== 2-Methoxyhydroquinone sulfate ==

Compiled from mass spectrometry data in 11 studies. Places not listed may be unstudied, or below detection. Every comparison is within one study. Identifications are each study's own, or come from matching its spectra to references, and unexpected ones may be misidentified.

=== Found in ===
  blood plasma (Homo sapiens) — 5 studies
  blood serum (Mus musculus) — 3 studies
  urine (Homo sapiens) — 1 study
  blood serum (Homo sapiens) — 1 study
  blood plasma (Mus musculus) — 1 study
  fetal serum (Mus musculus) — 1 study
  blood serum (Sus scrofa) — 1 study

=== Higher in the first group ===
  fasting blood plasma of adults in an inpatient feeding trial | ultra-processed diet vs unprocessed diet (2 weeks each, crossover) | 2.6x (n=20)
  blood serum of 87-week-old female C57BL/6J mice | calorie restriction (fasted overnight) vs ad libitum feeding (not fasted) | 3.4x (n=8)
  urine (spot and 24-h) of adults in an inpatient feeding trial | ultra-processed diet vs unprocessed diet (2 weeks each, crossover) | 2.4x (n=20)